# TG 18:0_36:0

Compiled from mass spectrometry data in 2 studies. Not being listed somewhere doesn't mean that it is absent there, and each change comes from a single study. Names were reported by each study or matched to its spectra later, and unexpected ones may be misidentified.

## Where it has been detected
N/TERT-1 cells (Homo sapiens)  1 study
EO771 cells (Mus musculus)  1 study

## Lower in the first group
palmitoleic acid (5 µM, 2 days) vs DMSO, in mouse EO771 breast cancer cells: 2.4x (n=3)